TG 18:2_20:1_20:1

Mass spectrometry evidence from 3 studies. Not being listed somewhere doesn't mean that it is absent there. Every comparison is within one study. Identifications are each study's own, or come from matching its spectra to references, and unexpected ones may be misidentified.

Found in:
- shoot (Arabidopsis thaliana); 1 study
- seed (Arabidopsis thaliana); 1 study
- liver (Mus musculus); 1 study

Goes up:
- 30 ng/ml tunicamycin vs 0.003% DMSO mock, ire1a ire1b double mutant, in shoots of 14-day-old Arabidopsis thaliana seedlings grown in vitro: 3.6x (n=6)
- 100 ng/ml tunicamycin vs 0.01% DMSO mock, ire1a ire1b double mutant, in shoots of 14-day-old Arabidopsis thaliana seedlings grown in vitro: 8.4x (n=6)
- ire1a ire1b double mutant vs wild type, both on 30 ng/ml tunicamycin, in shoots of 14-day-old Arabidopsis thaliana seedlings grown in vitro: 2.8x (n=6)
- ire1a ire1b double mutant vs wild type, both on 100 ng/ml tunicamycin, in shoots of 14-day-old Arabidopsis thaliana seedlings grown in vitro: 12x (n=6)